## Blackcurrant berries (Ribes nigrum cv. Narve Viking) ripened at 24 °C versus 18 °C under natural long days

Potted, single-stemmed blackcurrant plants raised in a phytotron were held for the last three weeks of berry maturation at a constant 24 °C or 18 °C under natural long summer days of about 18 hours. Ripe berries were freeze-dried, extracted in acidified methanol and profiled by untargeted reversed-phase LC-MS in positive ion mode. Blackcurrant is rich in anthocyanins, mainly delphinidin and cyanidin glycosides, along with flavonols and flavan-3-ols.

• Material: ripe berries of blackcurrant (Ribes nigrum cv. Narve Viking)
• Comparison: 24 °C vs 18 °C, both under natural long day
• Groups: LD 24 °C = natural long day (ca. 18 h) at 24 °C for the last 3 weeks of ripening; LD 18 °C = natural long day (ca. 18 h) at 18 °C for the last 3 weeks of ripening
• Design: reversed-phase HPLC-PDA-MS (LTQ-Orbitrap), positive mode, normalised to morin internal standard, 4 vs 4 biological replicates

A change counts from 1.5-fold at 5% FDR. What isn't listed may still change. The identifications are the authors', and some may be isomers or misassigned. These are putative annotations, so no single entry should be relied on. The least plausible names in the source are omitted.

Of 33 compounds tested, 7 were higher and 4 lower in “LD 24 °C” than in “LD 18 °C”.

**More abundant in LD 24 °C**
molecule,fold,q
Gallic acid,2.2-fold,9e-05
Tryptophan,2.1-fold,0.007
Coumaroylquinic acid,2-fold,0.0006
Epigallocatechin,1.9-fold,0.0002
Catechin,1.9-fold,0.0006
Kaempferol,1.8-fold,0.002
Chlorogenic acid,1.7-fold,0.004

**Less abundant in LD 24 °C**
name,fold,q
Myricetin 3-rutinoside,1.9-fold,0.0003
Petunidin 3-rutinoside,1.7-fold,0.003
Delphinidin 3-rutinoside,1.7-fold,0.002
Cyanidin 3-O-rutinoside,1.6-fold,0.001

At the warmer temperature the rutinosides of delphinidin, cyanidin and petunidin fall, as does myricetin 3-rutinoside. Simpler phenolics rise, among them gallic acid, catechin, epigallocatechin and chlorogenic and coumaroylquinic acids. Most compound names rest on accurate mass and are putative.